# 5,6-DHET

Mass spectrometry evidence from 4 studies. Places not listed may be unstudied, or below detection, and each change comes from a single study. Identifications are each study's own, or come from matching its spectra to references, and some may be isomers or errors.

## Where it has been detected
- feces (Felis catus)  1 study
- HD11 cells (Gallus gallus)  1 study
- heart left ventricle (Mus musculus)  1 study
- bronchoalveolar lavage fluid (Mus musculus)  1 study
- bronchoalveolar lavage fluid (Mus musculus with Influenza A virus)  1 study

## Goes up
- influenza PR8 infection (6 days) vs mock (PBS, 19 days) — bronchoalveolar lavage fluid of C57BL/6 mice — 6.1× (n=4)
- influenza PR8 infection (9 days) vs mock (PBS, 19 days) — bronchoalveolar lavage fluid of C57BL/6 mice — 4.7× (n=4)
- influenza PR8 infection (11 days) vs mock (PBS, 19 days) — bronchoalveolar lavage fluid of C57BL/6 mice — 3× (n=4)
- influenza PR8 infection (day 3) vs PBS mock — bronchoalveolar lavage fluid of C57BL/6 mice — 5.6× (n=5)
- influenza PR8 infection (day 6) vs PBS mock — bronchoalveolar lavage fluid of C57BL/6 mice — 13× (n=5)
- influenza PR8 infection (day 9) vs PBS mock — bronchoalveolar lavage fluid of C57BL/6 mice — 23× (n=5)
- influenza PR8 infection (day 11) vs PBS mock (day 11) — bronchoalveolar lavage fluid of C57BL/6 mice — 9.7× (n=5)
- influenza PR8 day 6 vs mock (PBS, day 13) — bronchoalveolar lavage fluid of C57BL/6 mice — 2.3× (n=4)